# Leaf phytohormone changes in maize B73 seedlings 48 h after relief from PEG osmotic stress

Maize B73 seedlings were stressed with PEG-6000 for 96 h. Their leaves were compared with leaves sampled 48 h after the PEG was removed and the seedlings were re-watered. A targeted panel of plant hormones and their precursors was quantified.

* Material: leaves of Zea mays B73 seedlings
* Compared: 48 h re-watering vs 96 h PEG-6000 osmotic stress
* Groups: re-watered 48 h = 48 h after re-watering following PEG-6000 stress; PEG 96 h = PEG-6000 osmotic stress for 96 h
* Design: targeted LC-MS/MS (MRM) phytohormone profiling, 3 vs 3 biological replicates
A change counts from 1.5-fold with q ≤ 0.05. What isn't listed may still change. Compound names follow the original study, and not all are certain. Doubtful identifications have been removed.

Of 34 compounds tested, none was higher and 4 lower in “re-watered 48 h” than in “PEG 96 h”.

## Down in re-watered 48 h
Abscisic acid: 25-fold, 3/3 agree, q=0.0009; Phenylalanine: 4.5-fold, 3/3 agree, q=0.02; N6-Isopentenyladenine 7-glucoside: 2.3-fold, 3/3 agree, q=0.02; 1-Aminocyclopropanecarboxylic acid: 2-fold, 3/3 agree, q=0.02.

Abscisic acid falls about 25-fold once water is restored, and phenylalanine and the ethylene precursor ACC also decline. This is consistent with the stress signalling being switched off on recovery.